PC 16:1_20:4

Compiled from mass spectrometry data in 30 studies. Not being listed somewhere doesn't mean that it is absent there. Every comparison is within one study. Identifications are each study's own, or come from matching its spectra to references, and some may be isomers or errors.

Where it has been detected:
  liver (Mus musculus)  7 studies
  blood serum (Mus musculus)  3 studies
  blood plasma (Homo sapiens)  2 studies
  kidney (Mus musculus)  2 studies
  skin (Anas platyrhynchos)  1 study
  blood serum (Homo sapiens)  1 study
  blood (Homo sapiens)  1 study
  platelets (Homo sapiens)  1 study
  SH-SY5Y cells (Homo sapiens)  1 study
  corneal epithelial cells (Homo sapiens)  1 study
  corneal epithelial cells (Homo sapiens with Panax notoginseng)  1 study
  follicular fluid (Homo sapiens)  1 study
  gastrocnemius muscle (Mus musculus)  1 study
  embryonic fibroblasts (Mus musculus)  1 study
  spleen B cells (Mus musculus)  1 study
  heart (Mus musculus)  1 study
  milk (Mus musculus)  1 study
  subcutaneous adipose tissue (Mus musculus)  1 study
  retina (Mus musculus)  1 study
  cardiomyocytes (Rattus norvegicus)  1 study

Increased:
  human SU-DHL-6 diffuse large B cell lymphoma cells | beta-mercaptoethanol plus IKE vs IKE alone (24 h) | 2× (n=3)

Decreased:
  interscapular brown adipose tissue of mice | high-MUFA diet vs low-fat diet, both under cold exposure with calorie restriction | 1.8× (n=5)
  liver of female mice fed a high-fat, high-fructose, cholesterol-rich diet | hepatocyte PGC-1α4 overexpression vs Alb-Cre control, females on MASLD diet | 1.9× (n=10)
  liver of male mice fed a high-fat, high-fructose, cholesterol-rich diet | hepatocyte PGC-1α4 overexpression vs Alb-Cre control, males on MASLD diet | 1.6× (n=11)
  abdominal subcutaneous adipose tissue of C57BL/6J mice | high-fat diet vs normal diet, both with vehicle | 1.7× (n=6)
  human SU-DHL-6 diffuse large B cell lymphoma cells | 500 nM IKE vs DMSO (24 h) | 2.1× (n=3)
  human SU-DHL-6 diffuse large B cell lymphoma cells | 1 µM IKE vs DMSO (24 h) | 3× (n=3)